Asn-Gln

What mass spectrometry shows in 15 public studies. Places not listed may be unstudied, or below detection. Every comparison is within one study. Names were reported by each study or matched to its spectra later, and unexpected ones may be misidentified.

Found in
liver (Mus musculus) — 2 studies
cecal contents (Gallus gallus) — 1 study
cecum (Gallus gallus) — 1 study
HK-2 cells (Homo sapiens) — 1 study
seminal plasma (Homo sapiens) — 1 study
heart left ventricle (Mus musculus) — 1 study
intestinal contents (Mus musculus) — 1 study
intestinal contents (Mus musculus with Escherichia coli) — 1 study
colon contents (Mus musculus) — 1 study

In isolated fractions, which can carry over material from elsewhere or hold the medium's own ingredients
cell suspension culture, soluble fraction (Arabidopsis thaliana) — 1 study
cultured cells, culture medium (Enterococcus faecium) — 1 study
cultured cells, culture medium (Lacticaseibacillus rhamnosus) — 1 study
cultured cells, culture medium (Limosilactobacillus fermentum) — 1 study

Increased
gonadotropin-treated idiopathic hypogonadotropic hypogonadism vs healthy [seminal plasma of men]: 3.5× (n=13)

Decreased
Sphingomonas paucimobilis-conditioned vs uninoculated LB medium [LB broth culture supernatant for Sphingomonas paucimobilis]: 3.8× (n=3)
E. coli-conditioned vs fresh DMEM/F12 medium [DMEM/F12 culture medium]: 7× (n=5)